Annotated phenolic metabolites in dried leaves of Chresta plantaginifolia

This sample is an aqueous-ethanol extract of dried leaves of Chresta plantaginifolia, a Brazilian plant of the aster family (tribe Vernonieae). The extract was defatted with hexane and analysed by UHPLC coupled to Orbitrap mass spectrometry, as part of a screen for plant inhibitors of Leishmania major dihydroorotate dehydrogenase. Metabolites were annotated against a library of standards isolated from Asteraceae and against published Asteraceae chemistry.

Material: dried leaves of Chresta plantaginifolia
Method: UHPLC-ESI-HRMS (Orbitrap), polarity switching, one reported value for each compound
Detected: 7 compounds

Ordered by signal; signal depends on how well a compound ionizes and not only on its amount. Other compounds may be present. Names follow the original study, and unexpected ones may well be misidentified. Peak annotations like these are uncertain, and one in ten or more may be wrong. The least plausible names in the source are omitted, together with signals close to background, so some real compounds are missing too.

Genkwanin
Rhamnocitrin
Apigenin
Luteolin
Pinocembrin
Isorhamnetin
Kaempferol

O-methylated forms are prominent: genkwanin is apigenin 7-methyl ether and rhamnocitrin is kaempferol 7-methyl ether, and both appear alongside their parent aglycones, apigenin and kaempferol. The flavanone pinocembrin was also detected.